Shoot polar metabolites of Lotus japonicus after NaCl raised stepwise to 150 mM versus no salt

Soil-grown Lotus japonicus Gifu plants received NaCl from day 8 in three 4-day steps (50, 100 and 150 mM) and were harvested at 28 days together with unsalted plants. Whole shoots were extracted and their polar metabolites profiled by GC-TOF-MS. This was the highest salt dose in the study and was not lethal within the culture period.

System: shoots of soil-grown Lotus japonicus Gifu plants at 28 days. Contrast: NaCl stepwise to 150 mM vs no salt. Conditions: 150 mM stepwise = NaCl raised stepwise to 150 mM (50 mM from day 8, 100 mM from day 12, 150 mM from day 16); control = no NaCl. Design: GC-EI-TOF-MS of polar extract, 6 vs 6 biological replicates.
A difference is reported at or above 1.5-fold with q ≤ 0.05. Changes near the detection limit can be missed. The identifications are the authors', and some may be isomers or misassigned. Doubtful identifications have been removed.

Of 55 compounds compared, 10 were higher and 15 lower in “150 mM stepwise” than in “control”.

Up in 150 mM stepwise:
Proline; 52-fold, 6/6 agree
Pipecolic acid; 5.2-fold, 6/6 agree
Serine; 4.9-fold, 6/6 agree
Maltose; 4.7-fold, 6/6 agree
Glycine; 3.4-fold, 6/6 agree
Threonine; 2.9-fold, 6/6 agree
Oxalic acid; 2.6-fold, 3/3 agree
Leucine; 2.2-fold, 6/6 agree
Valine; 1.7-fold, 6/6 agree
Trehalose; 1.7-fold, 6/6 agree

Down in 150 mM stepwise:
Malonic acid; 19-fold, 6/6 agree
Asparagine; 15-fold, 6/6 agree
Aspartic acid; 11-fold, 6/6 agree
Glutamine; 11-fold, 2/2 agree
Spermidine; 7-fold, 2/2 agree
Malic acid; 6.1-fold, 6/6 agree
Tyrosine; 5.4-fold, 4/4 agree
Phosphate; 4.7-fold, 6/6 agree
Glutamic acid; 2.7-fold, 6/6 agree
Fumaric acid; 2.5-fold, 6/6 agree
Glucose 6-phosphate; 2.2-fold, 6/6 agree
Adenosine; 2.1-fold, 5/5 agree
Succinic acid; 2-fold, 6/6 agree
Xylose; 1.7-fold, 6/6 agree
Citric acid; 1.6-fold, 5/6 agree

Proline rises more than 50-fold, accompanied by pipecolic acid, serine, glycine, threonine and the branched-chain amino acids leucine and valine. Asparagine, glutamine and aspartic acid all fall more than 10-fold, pointing to a large shift in the nitrogen pools of the shoot. Spermidine and tyrosine are also clearly lower.